Sugarbeet (Beta vulgaris) taproot metabolites after 40 days of storage at 12 °C compared with harvest

Greenhouse-grown sugarbeet taproots were profiled at harvest or after 40 days in a humid chamber at 12 °C, a warmer temperature that is unfavourable for storage. Freeze-dried longitudinal sections of individual roots were analysed by untargeted liquid chromatography–tandem mass spectrometry. Postharvest respiration in these roots consumes stored sucrose.

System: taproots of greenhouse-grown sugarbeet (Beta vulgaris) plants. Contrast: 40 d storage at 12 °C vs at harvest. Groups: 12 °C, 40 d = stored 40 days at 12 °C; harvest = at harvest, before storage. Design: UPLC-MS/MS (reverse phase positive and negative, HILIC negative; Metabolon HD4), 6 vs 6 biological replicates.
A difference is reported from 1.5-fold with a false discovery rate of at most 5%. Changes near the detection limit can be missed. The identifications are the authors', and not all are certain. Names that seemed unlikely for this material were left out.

Of 309 compounds tested, 18 were higher and 18 lower in “12 °C, 40 d” than in “harvest”.

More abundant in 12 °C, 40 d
Xylose: 7.7×, 6/6 agree; N-Acetylglucosamine or N-Acetylgalactosamine: 5.4×, 6/6 agree; 1-Methyladenosine: 4.4×, 6/6 agree; Ornithine: 4.3×, 6/6 agree; N-Acetylglucosamine 1-phosphate: 4×, 6/6 agree; S-Methylmethionine: 3.4×, 6/6 agree; Arginine: 3.2×, 6/6 agree; Ferulic acid: 3×, 6/6 agree; N-Acetylalanine: 2.7×, 6/6 agree; Arabinose: 2.7×, 6/6 agree; Arabonic acid or Xylonic acid: 2.4×, 6/6 agree; Ribitol: 2.4×, 6/6 agree; Mannose: 2.4×, 6/6 agree.
N-Acetylglutamine: 2.2×, 6/6 agree; Betaine aldehyde: 1.9×, 6/6 agree; N6,N6,N6-Trimethyllysine: 1.8×, 6/6 agree; Proline: 1.8×, 6/6 agree; Mannitol or Sorbitol: 1.6×, 6/6 agree.

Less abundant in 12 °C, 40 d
Spermine: 6.3×, 6/6 agree; Phosphocholine: 6.1×, 6/6 agree; Adenylyl-(3'-5')-uridine: 3×, 2/2 agree; S-Adenosylmethionine: 2.8×, 6/6 agree; UDP-galactose: 2.6×, 6/6 agree; Glycerophosphoglycerol: 2.6×, 6/6 agree; MGDG 18:3_18:3 (tentative): 2.5×, 6/6 agree; UDP-glucose: 2.4×, 6/6 agree; NMN: 2.3×, 6/6 agree; 5'-Methylthioadenosine: 2.1×, 6/6 agree; Adenosine 2'-phosphate: 2.1×, 6/6 agree; Glycerophosphoinositol (tentative): 1.9×, 6/6 agree; DG 18:2_18:3 (tentative): 1.8×, 6/6 agree; CMP: 1.8×, 6/6 agree; PA 18:2_18:3 (tentative): 1.6×, 6/6 agree; PE 16:0_18:1: 1.6×, 6/6 agree; PS 16:0_18:2: 1.6×, 6/6 agree; DG 18:1_18:2: 1.6×, 6/6 agree.

Xylose, N-acetylhexosamine, ornithine and arginine rise. Spermine and phosphocholine fall about sixfold. S-adenosylmethionine and 5'-methylthioadenosine, which are linked to polyamine synthesis, also decline.